# GC-MS metabolites in serum of adults with primary adrenal insufficiency on hydrocortisone replacement

Serum was sampled repeatedly over 24 hours from adults with primary adrenal insufficiency, who cannot make cortisol and take hydrocortisone (pharmaceutical cortisol) instead. Each took the same daily dose as a once-daily dual-release tablet and as conventional tablets three times a day in a crossover trial, eating standardized meals during sampling. Metabolites were derivatized and measured by gas chromatography-mass spectrometry, and the list covers both regimens.

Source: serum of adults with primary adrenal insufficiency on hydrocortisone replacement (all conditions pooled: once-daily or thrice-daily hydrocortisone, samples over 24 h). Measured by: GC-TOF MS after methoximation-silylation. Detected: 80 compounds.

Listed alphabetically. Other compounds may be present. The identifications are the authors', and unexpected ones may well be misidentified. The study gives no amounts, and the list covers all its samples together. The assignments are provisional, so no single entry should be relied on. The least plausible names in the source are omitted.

1,5-Anhydroglucitol
2-Oxoglutaric acid
4-Deoxythreonic acid
4-Hydroxyproline
Acetaminophen
Adenosine
Alanine
Allantoin
alpha-Tocopherol
Aminomalonic acid
Arabinose
Arachidonic acid
Asparagine
Aspartic acid
Azelaic acid
beta-Alanine
beta-Sitosterol
Caffeine
Campesterol
Chenodeoxycholic acid
Cholesterol
Cholic acid
Citric acid
Creatinine
Cystine
D-chiro-Inositol
Docosahexaenoic acid
Erythritol
Fructose
Fucose
gamma-Tocopherol
Glucose
Glutamine
Glyceric acid
Glycerol 3-phosphate
Glycine
Heptadecanoic acid
Hippuric acid
Histidine
Hypoxanthine
Inosine
Isoleucine
Lauric acid
Leucine
Linoleic acid
Lithocholic acid
Lysine
Malic acid
Maltose
Mannose
Methylhistidine
MG 16:0
MG 18:2
myo-Inositol
Ornithine
Palmitic acid
Palmitoleic acid
Pentadecanoic acid
Phenylalanine
Proline
Pyroglutamic acid
Ribitol
Ribose
Salicylic acid
Salicyluric acid
scyllo-Inositol
Serine
Serotonin
Squalene
Stearic acid
Sucrose
Tartaric acid
Taurine
Threonic acid
Threonine
Tryptophan
Tyrosine
Urea
Uric acid
Valine

Besides amino acids, sugars, fatty acids and organic acids, the list includes the bile acids cholic, chenodeoxycholic and lithocholic acid and the plant sterols campesterol and beta-sitosterol. Acetaminophen, caffeine, and salicylic acid together with its glycine conjugate salicyluric acid reflect medication and diet of the participants.